**Metabolites annotated in conditioned medium of human skin-derived precursor-derived hepatic cells (reversed-phase LC-MS, negative mode)**

Human skin-derived precursor cells were differentiated toward the liver lineage. Some were also forward-programmed by switching on a Cre-inducible lentiviral construct that overexpresses the liver-enriched transcription factors HNF1A, FOXA3 and HNF4A, yielding induced hepatocyte-like cells; the others remained hepatic progenitor-like cells. Culture supernatants conditioned for 24 hours were collected from both kinds of cell and profiled together by untargeted reversed-phase LC-MS in negative ion mode.

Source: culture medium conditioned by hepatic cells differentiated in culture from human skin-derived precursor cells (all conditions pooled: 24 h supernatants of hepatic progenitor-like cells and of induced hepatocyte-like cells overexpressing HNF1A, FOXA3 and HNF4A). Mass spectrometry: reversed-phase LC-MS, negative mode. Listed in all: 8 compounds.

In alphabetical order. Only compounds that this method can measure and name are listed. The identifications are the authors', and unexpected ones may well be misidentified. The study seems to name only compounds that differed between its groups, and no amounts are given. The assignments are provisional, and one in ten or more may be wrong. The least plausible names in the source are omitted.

• 13-HODE
• 3-Methyl-2-oxovaleric acid
• Glutamic acid
• Hydroxyphenyllactic acid
• Hypoxanthine
• Pyridoxal
• Pyroglutamic acid
• Uridine

Because the samples are spent medium, the list mixes unconsumed medium ingredients such as pyridoxal and glutamic acid with products released by the cells. 3-Methyl-2-oxovaleric acid is the keto acid formed when isoleucine is transaminated, and hypoxanthine and uridine are purine and pyrimidine breakdown or salvage intermediates. Pyroglutamic acid can also form without enzymes from glutamine or glutamate in the medium.